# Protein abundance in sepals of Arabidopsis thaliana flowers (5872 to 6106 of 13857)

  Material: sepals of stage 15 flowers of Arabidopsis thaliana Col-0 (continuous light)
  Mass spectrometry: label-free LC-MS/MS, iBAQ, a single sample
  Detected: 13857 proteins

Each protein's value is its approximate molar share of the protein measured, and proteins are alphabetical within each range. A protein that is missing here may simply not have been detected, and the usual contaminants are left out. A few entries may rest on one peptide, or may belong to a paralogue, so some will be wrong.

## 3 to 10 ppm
ADP,ATP carrier protein 2, chloroplastic (AATP2) [P92935]; ABC transporter G family member 32 (ABCG32) [O81016]; ABC transporter I family member 10 (ABCI10) [Q8H1R4]; ABC transporter I family member 11, chloroplastic (ABCI11) [Q8LEF6]; Arogenate dehydratase/prephenate dehydratase 6, chloroplastic (ADT6) [Q9SGD6]; AT-hook motif nuclear-localized protein 9 (AHL9) [O80834]; Phospholipid-transporting ATPase 1 (ALA1) [P98204]; Phospholipid-transporting ATPase 3 (ALA3) [Q9XIE6]; ATP-sulfurylase 3, chloroplastic (APS3) [O23324]; Protein ALTERED PHOSPHATE STARVATION RESPONSE 1 (APSR1) [A0A178VBJ0]; L-ascorbate peroxidase 5, peroxisomal (APX5) [Q7XZP5]; Actin-related protein 3 (ARP3) [Q9SAF1]; Aspartate aminotransferase, cytoplasmic isozyme 2 (ASP4) [P46646]; AT1G14820 protein (At1g14820) [AT1G14820]; 50S ribosomal protein L20 (At1g16740) [AT1G16740]; F14O10.3 protein (At1g20370) [AT1G20370]; Transducin/WD40 repeat-like superfamily protein (At1g20540) [AT1G20540]; endo-polygalacturonase (At1g23460) [AT1G23460]; At1g24240/F3I6_17 (At1g24240) [AT1G24240]; (thale cress) hypothetical protein (At1g27100) [AT1G27100].
Uncharacterized protein At1g27385 (At1g27385) [AT1G27385]; AT1G27540; At1g30130 (At1g30130) [AT1G30130]; At1g43860 (At1g43860) [AT1G43860]; At1g44770 (At1g44770) [AT1G44770]; (thale cress) hypothetical protein (At1g48750) [AT1G48750]; (thale cress) hypothetical protein (At1g50575) [AT1G50575]; At1g55840/F14J16_2 (At1g55840) [AT1G55840]; Class I peptide chain release factor (At1g62850) [AT1G62850]; PLAC8 family protein (At1g63830) [AT1G63830]; F20P5.9 protein (At1g70190) [AT1G70190]; AT1G70480; F-actin-capping protein subunit beta (At1g71790) [Q9M9G7]; ATP-dependent protease La (LON) domain protein (At1g75460) [AT1G75460]; Probable methyltransferase PMT10 (At1g77260) [Q94KE1]; Expressed protein (At2g16900) [AT2G16900]; Putative ribosomal protein L6 (At2g18400) [AT2G18400]; Uncharacterized protein At2g19340 (At2g19340) [AT2G19340]; AT2G23300; HNH nuclease domain-containing protein (At2g23840) [AT2G23840].
Vacuolar-processing enzyme alpha-isozyme (At2g25940) [P49047]; Tropinone reductase homolog At2g29290 (At2g29290) [Q9ZW13]; Vacuolar ATPase assembly integral membrane protein VMA21 homolog (At2g31710) [AT2G31710]; AT2G36360 protein (At2g36360) [AT2G36360]; AT2G39210; Protein YIP (At2g39805) [AT2G39805]; Zinc finger CCCH domain-containing protein 30 (At2g41900) [P93755]; TBCC domain-containing protein 1 (At2g42230) [AT2G42230]; At2g46000 (At2g46000) [AT2G46000]; (thale cress) hypothetical protein (At3g04710) [AT3G04710]; AT3G07170 protein (At3g07170) [AT3G07170]; Transmembrane emp24 domain-containing protein p24delta6 (At3g10780) [F4J4Y0]; AT3G16230 protein (At3g16230) [AT3G16230]; AT3G19900 protein (At3g19900) [AT3G19900]; Elongation factor-like 1 (At3g22980) [AT3G22980]; CAAX amino terminal protease family protein (At3g26085) [AT3G26085]; AT3g27050/MOJ10_14 (At3g27050) [AT3G27050]; Transducin family protein / WD-40 repeat family protein (At3g33530) [AT3G33530]; Uncharacterized protein (At3g44020) [AT3G44020]; Low-temperature-induced protein (At3g46750) [AT3G46750].
At3g52390 (At3g52390) [AT3G52390]; Ypt/Rab-GAP domain of gyp1p superfamily protein (At3g55020) [AT3G55020]; AT3G55190; At3g55605 (At3g55605) [AT3G55605]; Deoxyhypusine hydroxylase (At3g58180) [Q94JW0]; F-box protein At3g58530 (At3g58530) [Q8LB33]; non-specific serine/threonine protein kinase (At4g01330) [AT4G01330]; Uncharacterized protein At4g06744 (At4g06744) [Q8W3M4]; Ypt/Rab-GAP domain of gyp1p superfamily protein (At4g13730) [AT4G13730]; Transmembrane protein (At4g16695) [AT4G16695]; Uncharacterized protein family (UPF0114) (At4g19390) [AT4G19390]; BLOC-1-related complex subunit 6 C-terminal helix domain-containing protein (At4g23330) [AT4G23330]; Protein kinase domain-containing protein (At4g24100) [AT4G24100]; MACPF domain-containing protein At4g24290 (At4g24290) [Q9STW5]; Dihydrofolate reductase (At4g24380) [AT4G24380]; Glucan endo-1,3-beta-glucosidase 12 (At4g29360) [Q8VYE5]; Transmembrane protein (At4g32680) [AT4G32680]; AT4G38040 protein (At4g38040) [AT4G38040]; tRNA-dihydrouridine(47) synthase [NAD(P)(+)]-like (At4g38890) [Q9T0J6]; Tetratricopeptide repeat (TPR)-like superfamily protein (At5g02130) [AT5G02130].
AT5G02710; YCF36, putative (DUF1230) (At5g11840) [AT5G11840]; (thale cress) hypothetical protein (At5g18130) [AT5G18130]; Uncharacterized GPI-anchored protein At5g19230 (At5g19230) [Q8GUL8]; Uncharacterized protein At5g22120 (At5g22120) [AT5G22120]; Late embryogenesis abundant (LEA) hydroxyproline-rich glycoprotein family (At5g22200) [AT5G22200]; Zinc finger ZPR1-type domain-containing protein (At5g22480) [AT5G22480]; Uncharacterized protein (At5g39090) [AT5G39090]; (thale cress) hypothetical protein (At5g44860) [AT5G44860]; AT5G47420; Alpha-taxilin-like protein (At5g50840) [AT5G50840]; Putative pectate lyase 21 (At5g55720) [Q9FM66]; Chloride conductance regulatory protein ICln (At5g62290) [Q9LVA7]; AT5G63060; Probable sphingolipid transporter spinster homolog 2 (At5g64500) [Q9FLG8]; Probable alpha-mannosidase At5g66150 (At5g66150) [Q9FKW9]; Leucine-rich repeat (LRR) family protein (At5g66330) [AT5G66330]; CTLH domain-containing protein (At5g66810) [AT5G66810]; ATMAP4K [AT1G53165]; Bet1-like SNARE 1-2 (BET12) [Q94CG2].
Beta-galactosidase 11 (BGAL11) [Q9SCV1]; Beta-galactosidase 17 (BGAL17) [Q93Z24]; Brefeldin A-inhibited guanine nucleotide-exchange protein 2 (BIG2) [Q9LZX8]; Mitotic checkpoint protein BUB3.1 (BUB3.1) [Q9LJN8]; Callose synthase 2 (CALS2) [Q9SL03]; Protein COFACTOR ASSEMBLY OF COMPLEX C SUBUNIT B CCB4, chloroplastic (CCB4) [Q6NQK9]; Cytidine deaminase 6 (CDA6) [Q9SU86]; Cell division control protein 48 homolog E (CDC48E) [Q9LZF6]; Casein kinase II subunit beta-1 (CKB1) [P40228]; Casein kinase 1-like protein 11 (CKL11) [Q39050]; CLIP-associated protein (CLASP) [Q8RWY6]; Probable calcium-binding protein CML25 (CML25) [Q9FYK2]; Conserved oligomeric Golgi complex subunit 1 (COG1) [Q9FFF3]; Copper transporter 5 (COPT5) [Q93VM8]; Calcium-dependent protein kinase 1 (CPK1) [Q06850]; Calcium-dependent protein kinase 12 (CPK12) [Q42396]; Calcium-dependent protein kinase 6 (CPK6) [Q38872]; Calcium-dependent protein kinase 8 (CPK8) [Q42438]; Cryptochrome-1 (CRY1) [Q43125]; Pre-mRNA-splicing factor ATP-dependent RNA helicase DEAH7 (CUV) [F4K2E9].
Peptidyl-prolyl cis-trans isomerase CYP40 (CYP40) [Q9C566]; Peptidyl-prolyl cis-trans isomerase CYP59 (CYP59) [Q6Q151]; Protein DCL homolog, chloroplastic (DCL) [Q9C642]; Digalactosyldiacylglycerol synthase 2, chloroplastic (DGD2) [Q8W1S1]; Dihydrofolate synthetase (DHFS) [F4JYE9]; Deoxyhypusine synthase (DHS) [Q9FI94]; Dicarboxylate transporter 2.2, chloroplastic (DIT2-2) [Q9FMF8]; DJ-1 protein homolog E (DJ1E) [Q9ZV19]; Chaperone protein dnaJ C76, chloroplastic (DJC76) [Q9FMX6]; Dual specificity protein phosphatase 1B (DSPTP1B) [Q9M8K7]; NAD-capped RNA hydrolase DXO1 (DXO1) [Q8RY73]; YTH domain-containing protein ECT4 (ECT4) [A0A1P8AS03]; LRR receptor-like serine/threonine-protein kinase EFR (EFR) [C0LGT6]; Protein ELC (ELC) [Q9LHG8]; emb1129 [AT1G49400]; emb2742 [AT3G12670]; Trihelix transcription factor ENAP1 (ENAP1) [Q8VZI9]; Endonuclease 4 (ENDO4) [F4JJL0]; EMBRYO SURROUNDING FACTOR 1-like protein 8 (ESFL8) [A8MR88]; Protein ESSENTIAL FOR POTEXVIRUS ACCUMULATION 1 (EXA1) [Q9FMM3].
Protein phosphatase EYA (EYA) [O82162]; Oleoyl-acyl carrier protein thioesterase 1, chloroplastic (FATA) [Q42561]; Fasciclin-like arabinogalactan protein 10 (FLA10) [Q9LZX4]; Dihydroneopterin aldolase 1 (FOLB1) [Q9SF23]; Farnesol kinase, chloroplastic (FOLK) [Q67ZM7]; Protein FAR1-RELATED SEQUENCE 8 (FRS8) [Q9S793]; Hexosyltransferase GAUT11 (GAUT11) [Q949Q1]; Galacturonosyltransferase 8 (GAUT8) [Q9LSG3]; Gamma-tubulin complex component 3 (GCP3) [Q9FG37]; Glycolate oxidase 3 (GLO5) [O49506]; Golgi SNAP receptor complex member 1-1 (GOS11) [Q9LMP7]; Serine/threonine-protein kinase GRIK2 (GRIK2) [Q5HZ38]; Large ribosomal subunit protein uL14mz (HLP) [Q93Z17]; Iron-sulfur cluster co-chaperone protein HscB homolog (HSCB) [Q8L7K4]; 21.7 kDa class VI heat shock protein (HSP21.7) [Q9FIT9]; Protein HEAT STRESS TOLERANT DWD 1 (HTD1) [Q9ZUN8]; Transcription factor HY5 (HY5) [O24646]; Lysine-specific demethylase JMJ21 (JMJ21) [Q9M9E8]; Protein LIKE COV 1 (LCV1) [Q8VY49]; Protein LHCP TRANSLOCATION DEFECT (LTD) [Q8VY88].
Non-specific lipid transfer protein GPI-anchored 29 (LTPG29) [Q9FY78]; MAP3K epsilon protein kinase 1 (M3KE1) [Q9LJD8]; Mediator of RNA polymerase II transcription subunit 18 (MED18) [Q9SJZ6]; Membrin-11 (MEMB11) [Q9SJL6]; Mitogen-activated protein kinase kinase 4 (MKK4) [O80397]; MMS19 nucleotide excision repair protein homolog (MMS19) [Q0WVF8]; Protein MOS2 (MOS2) [Q9C801]; NAD(P)H-quinone oxidoreductase chain 4, chloroplastic (ndhD) [P26288]; Nucleolar complex-associated protein 3 (NOC3) [F4IDJ0]; Protein NRT1/ PTR FAMILY 5.14 (NPF5.14) [Q8VZE2]; Novel plant SNARE 12 (NPSN12) [Q9LNH6]; Oligopeptide transporter 7 (OPT7) [O82485]; Pantothenate kinase 1 (PANK1) [O80765]; Probable protein S-acyltransferase 14 (PAT14) [Q8VYP5]; Patellin-5 (PATL5) [Q9M0R2]; Protein PLANT CADMIUM RESISTANCE 5 (PCR5) [Q9LS45]; Peroxidase 51 (PER51) [Q9SZE7]; ATP-dependent 6-phosphofructokinase 6 (PFK6) [Q9M076]; Protein PHOX3 (PHOX3) [F4K487]; Protein PIN-LIKES 3 (PILS3) [Q9C9K5].
Phosphoinositide phospholipase C 3 (PLC3) [Q56W08]; Small ribosomal subunit protein mL104 (rPPR9) (PNM1) [Q9FME4]; Probable transcription factor PosF21 (POSF21) [Q04088]; Serine/threonine-protein phosphatase PP2A-2 catalytic subunit (PP2A2) [Q07098]; Probable protein phosphatase 2C 67 (PP2C67) [Q501F9]; Phosphoenolpyruvate carboxylase 3 (PPC3) [Q84VW9]; Phosphoenolpyruvate carboxylase 4 (PPC4) [Q8GVE8]; PRA1 family protein D (PRA1D) [P93829]; Proline transporter 1 (PROT1) [P92961]; Plant UBX domain-containing protein 2 (PUX2) [Q9ZU93]; Polyadenylate-binding protein RBP47A (RBP47A) [F4I3B3]; Replication factor C subunit 4 (RFC4) [Q93ZX1]; DEAD-box ATP-dependent RNA helicase 24 (RH24) [O22907]; Probable ribose-5-phosphate isomerase 2 (RPI2) [Q9ZU38]; Large ribosomal subunit protein uL2my, C-terminal part (RPL2-C) [Q8VZU4]; 26S proteasome regulatory subunit 8 homolog B (RPT6B) [Q94BQ2]; Protein RRC1 (RRC1) [Q9C5J3]; Serine/arginine-rich splicing factor RS2Z33 (RS2Z33) [Q8VYA5]; Serine/arginine-rich splicing factor RS31 (RS31) [P92964]; SUMO-activating enzyme subunit 1A (SAE1A) [Q8VY78].
Zinc finger A20 and AN1 domain-containing stress-associated protein 2 (SAP2) [Q8H0X0]; Serine acetyltransferase 2 (SAT2) [Q8S895]; Subtilisin-like protease SBT2.2 (SBT2.2) [Q9SUN6]; Sister-chromatid cohesion protein 3 (SCC3) [O82265]; Berberine bridge enzyme-like 1 (SEC1A) [Q9LPC3]; Sphingosine kinase 1 (SPHK1) [Q8L7L1]; Guanine nucleotide exchange factor SPIKE 1 (SPK1) [Q8SAB7]; Serine/threonine-protein kinase STY46 (STY46) [F4JTP5]; Serine/threonine-protein kinase STY8 (STY8) [O22558]; Sulfate transporter 4.1, chloroplastic (SULTR4;1) [Q9FY46]; Bidirectional sugar transporter SWEET17 (SWEET17) [Q84WN3]; Bidirectional sugar transporter SWEET4 (SWEET4) [Q944M5]; PP2A regulatory subunit TAP46 (TAP46) [Q8LDQ4]; Transcription factor TGA6 (TGA6) [Q39140]; Receptor-like protein kinase THESEUS 1 (THE1) [Q9LK35]; Receptor protein kinase TMK1 (TMK1) [P43298]; Trans-Golgi network-localized SYP41-interacting protein 1 (TNO1) [F4I9A2]; DNA topoisomerase 1 alpha (TOP1A) [P30181]; Probable alpha,alpha-trehalose-phosphate synthase [UDP-forming] 9 (TPS9) [Q9LRA7]; Tubulin beta-8 chain (TUBB8) [P29516].
Ubiquitin-conjugating enzyme E2 34 (UBC34) [Q9SHI7]; Ubiquitin carboxyl-terminal hydrolase 5 (UBP5) [O22207]; UDP-glycosyltransferase 71D1 (UGT71D1) [O82383]; UDP-glycosyltransferase 73C3 (UGT73C3) [Q9ZQ96]; Uridine kinase-like protein 4 (UKL4) [O65583]; Regulator of nonsense transcripts UPF2 (UPF2) [F4IUX6]; Regulator of nonsense transcripts UPF3 (UPF3) [Q9FVW4]; Vacuolar protein sorting-associated protein 22 homolog 1 (VP22-1) [Q5M759]; Phosphatidylinositol 3-kinase VPS34 (VPS34) [P42339]; Probable WRKY transcription factor 4 (WRKY4) [Q9XI90]; Putative E3 ubiquitin-protein ligase XBAT35 (XBAT35) [Q4FE47]; Xylogalacturonan beta-1,3-xylosyltransferase (XGD1) [Q94AA9]; Myosin-6 (XI-2) [Q9LKB9]; 5'-3' exoribonuclease 4 (XRN4) [Q9FQ04]; Endo-1,4-beta-xylanase 3 (XYN3) [F4JG10].